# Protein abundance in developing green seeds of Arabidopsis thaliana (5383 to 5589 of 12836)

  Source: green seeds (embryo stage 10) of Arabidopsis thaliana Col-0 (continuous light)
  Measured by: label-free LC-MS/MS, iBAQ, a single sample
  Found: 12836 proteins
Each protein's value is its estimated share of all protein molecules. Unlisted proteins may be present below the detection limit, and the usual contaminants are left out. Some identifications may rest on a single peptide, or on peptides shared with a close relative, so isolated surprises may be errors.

  AE7, Protein AE7 [9.5 ppm]
  At4g31810, Small ribosomal subunit protein mS47 [9.5 ppm]
  LDL1, Lysine-specific histone demethylase 1 homolog 1 [9.5 ppm]
  PAGR, Protein PECTIC ARABINOGALACTAN SYNTHESIS-RELATED [9.5 ppm]
  At2g20050/At2g20040, Protein phosphatase 2C and cyclic nucleotide-binding/kinase domain-containing protein [9.5 ppm]
  XYLT, Beta-1,2-xylosyltransferase [9.5 ppm]
  At5g08500, Transmembrane CLPTM1 family protein [9.5 ppm]
  At1g78260, RNA-binding (RRM/RBD/RNP motifs) family protein [9.5 ppm]
  PVA41, Vesicle-associated protein 4-1 [9.5 ppm]
  DXO1, NAD-capped RNA hydrolase DXO1 [9.5 ppm]
  At2g12550, Uncharacterized protein At2g12550 [9.5 ppm]
  GPX3, Probable glutathione peroxidase 3, mitochondrial [9.5 ppm]
  At1g77260, Probable methyltransferase PMT10 [9.5 ppm]
  LSF2, Phosphoglucan phosphatase LSF2, chloroplastic [9.5 ppm]
  BON2, Protein BONZAI 2 [9.5 ppm]
  RH14, DEAD-box ATP-dependent RNA helicase 14 [9.5 ppm]
  CYP81D2 [9.5 ppm]
  At4g20330, Transcription initiation factor IIE subunit beta [9.4 ppm]
  At2g16595, Translocon-associated protein subunit alpha [9.4 ppm]
  CID3, Polyadenylate-binding protein-interacting protein 3 [9.4 ppm]
  At1g77530, O-methyltransferase family protein [9.4 ppm]
  GHR1, LRR receptor-like serine/threonine-protein kinase GHR1 [9.4 ppm]
  AT3G09690 [9.4 ppm]
  PRA1B6, PRA1 family protein B6 [9.4 ppm]
  AKR4C11, Aldo-keto reductase family 4 member C11 [9.4 ppm]
  PUX13, Plant UBX domain-containing protein 13 [9.4 ppm]
  At4g13720, Inosine triphosphate pyrophosphatase [9.4 ppm]
  At5g63280, (thale cress) hypothetical protein [9.4 ppm]
  IPP2, Isopentenyl-diphosphate Delta-isomerase II, chloroplastic [9.4 ppm]
  RPA2B, Replication protein A 32 kDa subunit B [9.4 ppm]
  KU70, ATP-dependent DNA helicase 2 subunit KU70 [9.4 ppm]
  At1g78800, Alpha-1,3/1,6-mannosyltransferase ALG2 [9.4 ppm]
  ABCE1, ABC transporter E family member 1 [9.4 ppm]
  At2g04690, Pyridoxamine 5'-phosphate oxidase family protein [9.4 ppm]
  CLT3, Protein CLT3, chloroplastic [9.3 ppm]
  BAK1, BRASSINOSTEROID INSENSITIVE 1-associated receptor kinase 1 [9.3 ppm]
  At2g33630, 3-beta hydroxysteroid dehydrogenase/isomerase domain-containing protein [9.3 ppm]
  RH42, DEAD-box ATP-dependent RNA helicase 42 [9.3 ppm]
  WDR12, Ribosome biogenesis protein WDR12 homolog [9.3 ppm]
  AT2G01710 [9.3 ppm]
  ACBP5, Acyl-CoA-binding domain-containing protein 5 [9.3 ppm]
  RABA4B, Ras-related protein RABA4b [9.3 ppm]
  NPC2, Non-specific phospholipase C2 [9.3 ppm]
  RS2Z32, Serine/arginine-rich splicing factor RS2Z32 [9.3 ppm]
  At3g01590, glucose-6-phosphate 1-epimerase [9.3 ppm]
  STIPL1, Septin and tuftelin-interacting protein 1 homolog 1 [9.3 ppm]
  MFDX2, Adrenodoxin-like protein 2, mitochondrial [9.3 ppm]
  KIN14E, Kinesin-like protein KIN-14E [9.3 ppm]
  At5g22040, At5g22040 [9.3 ppm]
  At5g47530, Cytochrome b561 and DOMON domain-containing protein At5g47530 [9.3 ppm]
  PRMT6, Probable protein arginine N-methyltransferase 6 [9.2 ppm]
  PHT4;4, Ascorbate transporter, chloroplastic [9.2 ppm]
  LOX3, Lipoxygenase 3, chloroplastic [9.2 ppm]
  MBD1, Methyl-CpG-binding domain-containing protein 1 [9.2 ppm]
  CCZ1B, Vacuolar fusion protein CCZ1 homolog B [9.2 ppm]
  SKIP16, F-box protein SKIP16 [9.2 ppm]
  At1g14910, Putative clathrin assembly protein At1g14910 [9.2 ppm]
  At1g74280, Alpha/beta-Hydrolases superfamily protein [9.2 ppm]
  At3g30280, Acetyl-CoA:benzylalcohol acetyltranferase-like protein [9.2 ppm]
  At5g05100, (thale cress) hypothetical protein [9.2 ppm]
  GSTF4, Glutathione S-transferase F4 [9.2 ppm]
  At3g47610, (thale cress) hypothetical protein [9.2 ppm]
  GRIK2, Serine/threonine-protein kinase GRIK2 [9.2 ppm]
  CBL3, Calcineurin B-like protein 3 [9.2 ppm]
  NUP160, Nuclear pore complex protein NUP160 [9.2 ppm]
  FTSHI1, Probable inactive ATP-dependent zinc metalloprotease FTSHI 1, chloroplastic [9.2 ppm]
  At1g08050, T6D22.13 [9.2 ppm]
  RH29, Putative DEAD-box ATP-dependent RNA helicase 29 [9.2 ppm]
  At1g74010, strictosidine synthase [9.2 ppm]
  MPK3, Mitogen-activated protein kinase 3 [9.2 ppm]
  RDL3, Probable cysteine protease RDL3 [9.2 ppm]
  LSH5, Protein LIGHT-DEPENDENT SHORT HYPOCOTYLS 5 [9.2 ppm]
  At4g32920, Uncharacterized protein AT4g32920 [9.2 ppm]
  At5g44710, Small ribosomal subunit protein mS33 [9.2 ppm]
  At5g49530, SIN-like family protein [9.2 ppm]
  AERO1, Endoplasmic reticulum oxidoreductin-1 [9.2 ppm]
  AHL6, AT-hook motif nuclear-localized protein 6 [9.2 ppm]
  PYRR, Riboflavin biosynthesis protein PYRR, chloroplastic [9.2 ppm]
  At5g59210, Myosin heavy chain-like protein [9.2 ppm]
  HEN2, DExH-box ATP-dependent RNA helicase DExH10 [9.2 ppm]
  AT4G16200 [9.2 ppm]
  At1g18250, Thaumatin-like protein [9.2 ppm]
  Z-ISO, 15-cis-zeta-carotene isomerase, chloroplastic [9.2 ppm]
  At3g13510, (thale cress) hypothetical protein [9.1 ppm]
  AT1G45688 [9.1 ppm]
  TH2, Bifunctional TH2 protein, mitochondrial [9.1 ppm]
  At5g47840, Adenylate kinase 2, chloroplastic [9.1 ppm]
  UGT85A7, UDP-glycosyltransferase 85A7 [9.1 ppm]
  AT3G49800 [9.1 ppm]
  At5g55140, Large ribosomal subunit protein uL30m [9.1 ppm]
  PARP1, Poly [ADP-ribose] polymerase 1 [9.1 ppm]
  At5g13260, Coiled-coil domain-containing protein SCD2 [9.1 ppm]
  MNM1, Protein METABOLIC NETWORK MODULATOR 1 [9.1 ppm]
  At3g56120, tRNA (guanine(37)-N(1))-methyltransferase 1 [9.1 ppm]
  AGD14, Probable ADP-ribosylation factor GTPase-activating protein AGD14 [9.1 ppm]
  NEDD1, Protein NEDD1 [9.1 ppm]
  At3g18240, Small ribosomal subunit protein mS35 mitochondrial conserved domain-containing protein [9.1 ppm]
  At3g27610, At3g27610 [9.1 ppm]
  NAT8, Nucleobase-ascorbate transporter 8 [9.1 ppm]
  At1g60080, Ribosomal RNA-processing protein 43 [9.1 ppm]
  OFUT6, O-fucosyltransferase 6 [9 ppm]
  DBR4, Double-stranded RNA-binding protein 4 [9 ppm]
  RLP19, Receptor-like protein 19 [9 ppm]
  At3g17350, non-specific serine/threonine protein kinase [9 ppm]
  SNL6, Paired amphipathic helix protein Sin3-like 6 [9 ppm]
  ARAC6, Rac-like GTP-binding protein ARAC6 [9 ppm]
  HCF173, Protein HIGH CHLOROPHYLL FLUORESCENCE PHENOTYPE 173, chloroplastic [9 ppm]
  ATRPAC42 [9 ppm]
  At1g18660, (thale cress) hypothetical protein [9 ppm]
  At4g11040, Probable protein phosphatase 2C 54 [9 ppm]
  CK1, Probable choline kinase 1 [9 ppm]
  At4g35750, AT4G35750 protein [9 ppm]
  At3g24180, Non-lysosomal glucosylceramidase [9 ppm]
  At2g16460, Uncharacterized protein [9 ppm]
  HISN3, 1-(5-phosphoribosyl)-5-[(5-phosphoribosylamino)methylideneamino] imidazole-4-carboxamide isomerase HISN3, chloroplastic [9 ppm]
  At5g07360, Amidase family protein [9 ppm]
  CDS2, Phosphatidate cytidylyltransferase 2 [9 ppm]
  GPT [8.9 ppm]
  QRT2, Polygalacturonase QRT2 [8.9 ppm]
  NBR1, Protein NBR1 homolog [8.9 ppm]
  PUB4, U-box domain-containing protein 4 [8.9 ppm]
  SURF1, Surfeit locus protein 1 [8.9 ppm]
  FKFBP, 6-phosphofructo-2-kinase/fructose-2,6-bisphosphatase [8.9 ppm]
  POT7, Potassium transporter 7 [8.9 ppm]
  BHP, Serine/threonine-protein kinase 12 [8.9 ppm]
  At1g15280, Uncharacterized protein At1g15280 [8.9 ppm]
  At4g33540, Metallo-beta-lactamase family protein [8.9 ppm]
  CALS2, Callose synthase 2 [8.9 ppm]
  At1g32860, Glucan endo-1,3-beta-glucosidase 11 [8.9 ppm]
  UGT90A1, UDP-glycosyltransferase 90A1 [8.9 ppm]
  At4g15545, Uncharacterized protein At4g15545 [8.9 ppm]
  CID4, Polyadenylate-binding protein-interacting protein 4 [8.9 ppm]
  UBC14, Ubiquitin-conjugating enzyme E2 14 [8.9 ppm]
  LPXC5 [8.9 ppm]
  HCC1, Protein SCO1 homolog 1, mitochondrial [8.9 ppm]
  At5g51880, Fe2OG dioxygenase domain-containing protein [8.9 ppm]
  OFUT16, O-fucosyltransferase 16 [8.9 ppm]
  NIP1 [8.9 ppm]
  PSI1, Protein PSK SIMULATOR 1 [8.9 ppm]
  AT3G13670 [8.8 ppm]
  NFYB9, Nuclear transcription factor Y subunit B-9 [8.8 ppm]
  At1g29840, Alpha/beta-Hydrolases superfamily protein [8.8 ppm]
  At1g04430, Probable methyltransferase PMT8 [8.8 ppm]
  At4g09340, Uncharacterized protein AT4g09340 [8.8 ppm]
  AIP1-1, Actin-interacting protein 1-1 [8.8 ppm]
  MBS1, Protein METHYLENE BLUE SENSITIVITY 1 [8.8 ppm]
  At1g04990, Zinc finger CCCH domain-containing protein 3 [8.8 ppm]
  At4g17560, Large ribosomal subunit protein bL19cz [8.8 ppm]
  PATROL1, Protein unc-13 homolog [8.8 ppm]
  At1g06500, AT1G06500 protein [8.8 ppm]
  ELP1, Elongator complex protein 1 [8.8 ppm]
  AT1G75640 [8.8 ppm]
  RRP44A, Exosome complex exonuclease RRP44 homolog A [8.8 ppm]
  At3g23450, Uncharacterized protein At3g23450 [8.8 ppm]
  IRX14, Beta-1,4-xylosyltransferase IRX14 [8.8 ppm]
  RPS16-2, Small ribosomal subunit protein bS16m/bS16c [8.8 ppm]
  At1g32410, Vacuolar protein sorting-associated protein 55 homolog [8.8 ppm]
  FZL, Probable transmembrane GTPase FZO-like, chloroplastic [8.8 ppm]
  At1g48200, At1g48200 [8.8 ppm]
  AT1G27540 [8.8 ppm]
  RRC1, Protein RRC1 [8.8 ppm]
  SDHAF2, Succinate dehydrogenase assembly factor 2, mitochondrial [8.8 ppm]
  COBL7, COBRA-like protein 7 [8.8 ppm]
  PUB42, Putative U-box domain-containing protein 42 [8.8 ppm]
  At5g27710, Uncharacterized protein [8.8 ppm]
  At1g48110, Uncharacterized protein At1g48110 [8.8 ppm]
  RIBF2, FAD synthetase 2, chloroplastic [8.8 ppm]
  At5g11960, Probable magnesium transporter NIPA9 [8.8 ppm]
  TMN5, Transmembrane 9 superfamily member 5 [8.8 ppm]
  PRA1B3, PRA1 family protein B3 [8.8 ppm]
  TGD3, Protein TRIGALACTOSYLDIACYLGLYCEROL 3, chloroplastic [8.7 ppm]
  At3g50370, Uncharacterized protein [8.7 ppm]
  ATXR2, Histone-lysine N-methyltransferase ATXR2 [8.7 ppm]
  ATJ6, Chaperone protein dnaJ 6 [8.7 ppm]
  At1g30130, At1g30130 [8.7 ppm]
  SDR5, Short-chain dehydrogenase reductase 5 [8.7 ppm]
  XI-1, Myosin-5 [8.7 ppm]
  RER1, Protein RETICULATA-RELATED 1, chloroplastic [8.7 ppm]
  At3g15410, Leucine-rich repeat (LRR) family protein [8.7 ppm]
  At1g65220, W2 domain-containing protein [8.7 ppm]
  AT5G41020 [8.7 ppm]
  PPRD2, Polyprenal reductase 2 [8.7 ppm]
  SAL3, Probable 3'(2'),5'-bisphosphate nucleotidase 3 [8.7 ppm]
  At5g12940, Leucine-rich repeat-containing N-terminal plant-type domain-containing protein [8.7 ppm]
  AT5G66860 [8.7 ppm]
  TOM20-3, Mitochondrial import receptor subunit TOM20-3 [8.7 ppm]
  AIPP3, ASI1-immunoprecipitated protein 3 [8.7 ppm]
  BRM, ATP-dependent helicase BRM [8.7 ppm]
  ATP1, Probable pterin-4-alpha-carbinolamine dehydratase, chloroplastic [8.7 ppm]
  AT5G45760 [8.7 ppm]
  KING1, SNF1-related protein kinase regulatory subunit gamma-1 [8.6 ppm]
  At1g35220, FAM91 carboxy-terminus protein [8.6 ppm]
  FPS1, Farnesyl pyrophosphate synthase 1, mitochondrial [8.6 ppm]
  PILS6, Protein PIN-LIKES 6 [8.6 ppm]
  SBT5.6, Subtilisin-like protease SBT5.6 [8.6 ppm]
  EB1B, Microtubule-associated protein RP/EB family member 1B [8.6 ppm]
  THIM, Hydroxyethylthiazole kinase [8.6 ppm]
  PABN3, Polyadenylate-binding protein 3 [8.6 ppm]
  CCR4-6, Carbon catabolite repressor protein 4 homolog 6 [8.6 ppm]
  RPL10A, Large ribosomal subunit protein uL16z [8.6 ppm]
  PSA2, Protein PHOTOSYSTEM I ASSEMBLY 2, chloroplastic [8.6 ppm]
  TIM23-1, Mitochondrial import inner membrane translocase subunit TIM23-1 [8.6 ppm]
  CYP21-2, Peptidyl-prolyl cis-trans isomerase CYP21-2 [8.6 ppm]
  CCC1, Cation-chloride cotransporter 1 [8.6 ppm]
  At4g08940, At4g08940 [8.6 ppm]
  ABCG22, ABC transporter G family member 22 [8.6 ppm]
  RRP46, Exosome complex exonuclease RRP46 homolog [8.6 ppm]